PE 37:4

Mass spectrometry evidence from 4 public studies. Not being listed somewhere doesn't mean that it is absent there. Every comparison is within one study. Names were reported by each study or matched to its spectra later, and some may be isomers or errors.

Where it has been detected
- young adult (Caenorhabditis elegans)  1 study
- esophageal squamous cell carcinoma cells (Homo sapiens)  1 study
- liver (Mus musculus)  1 study
- ovary (Mytilus edulis)  1 study
- testis (Mytilus edulis)  1 study

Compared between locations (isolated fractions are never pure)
- ovary vs testis — Mytilus edulis — 23-fold lower (n=43)